Urinary metabolites in rats after 2 weeks of cigarette smoke exposure versus unexposed controls, HILIC positive ion mode

Sprague-Dawley rats were exposed daily for 45 minutes to the smoke of 15 cigarettes as a model of developing chronic obstructive pulmonary disease, and their urine was compared with that of unexposed rats at the same time point. Polar metabolites were profiled by untargeted hydrophilic-interaction LC-MS in positive ion mode. Nicotine is metabolised mainly to cotinine and then to trans-3'-hydroxycotinine, which are standard urinary markers of smoke exposure.

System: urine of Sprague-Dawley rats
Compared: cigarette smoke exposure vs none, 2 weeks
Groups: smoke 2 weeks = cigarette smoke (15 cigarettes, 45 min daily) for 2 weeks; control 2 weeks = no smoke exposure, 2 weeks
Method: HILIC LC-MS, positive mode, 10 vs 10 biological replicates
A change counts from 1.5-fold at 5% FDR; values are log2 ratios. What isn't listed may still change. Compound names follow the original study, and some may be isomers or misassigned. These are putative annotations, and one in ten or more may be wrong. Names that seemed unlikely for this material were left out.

Of 92 compounds tested, 6 were higher and 6 lower in “smoke 2 weeks” than in “control 2 weeks”.

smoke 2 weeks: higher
Hydroxycotinine	+3.9, 10/10 agree
Cotinine	+3.6, 10/10 agree
Citrulline	+2.6, 10/10 agree
Nornicotine	+2.1, 10/10 agree
Pyridoxamine	+1.4, 9/10 agree
Sarcosine	+0.7, 10/10 agree

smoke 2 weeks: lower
5-Methylcytidine	-3.1, 10/10 agree
Nicotinamide	-2.6, 9/10 agree
3-Hydroxyisovalerylcarnitine	-1.8, 10/10 agree
2-Aminobutyric acid	-0.9, 8/10 agree
2-Piperidone	-0.9, 10/10 agree
Kynurenic acid	-0.6, 10/10 agree

The nicotine metabolites hydroxycotinine, cotinine and nornicotine rise sharply, confirming uptake of smoke constituents. Citrulline also increases, whereas 5-methylcytidine and nicotinamide fall.